Mevastatin-treated versus vehicle-treated human Hep-G2 cells: HILIC positive-mode metabolites

Hep-G2 human hepatoblastoma cells were exposed for 2 h to 77.5 µM mevastatin or to the DMSO vehicle; this dose was estimated to lower viability by 10%. Mevastatin is a statin that inhibits HMG-CoA reductase, the rate-limiting enzyme of cholesterol and isoprenoid synthesis. Extracts were analysed by HILIC LC-MS in positive ion mode.

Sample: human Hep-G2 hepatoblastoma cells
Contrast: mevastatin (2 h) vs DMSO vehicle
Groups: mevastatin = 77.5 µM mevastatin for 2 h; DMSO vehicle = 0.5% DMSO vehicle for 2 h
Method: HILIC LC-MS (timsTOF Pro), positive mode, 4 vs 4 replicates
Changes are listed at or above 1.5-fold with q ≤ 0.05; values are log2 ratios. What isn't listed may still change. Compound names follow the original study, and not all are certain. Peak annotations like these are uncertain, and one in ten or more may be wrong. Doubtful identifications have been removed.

Of 56 compounds tested, 5 were higher and none lower in “mevastatin” than in “DMSO vehicle”.

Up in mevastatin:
Compound,Log2 fold change,Same direction in,q
CAR 18:1,+2.3,4/4,0.002
CAR 2:0,+2.2,4/4,8e-06
CAR 16:0,+1.8,4/4,0.003
CAR 4:0,+1.6,4/4,2e-05
CAR 18:0,+0.9,3/3,0.009

The increases are modest and fall mainly on acylcarnitines of several chain lengths, from acetylcarnitine to CAR 18:1. A similar pattern of change is seen with simvastatin and, more strongly, with 3-bromopyruvate and antimycin A, so it is not specific to HMG-CoA reductase inhibition.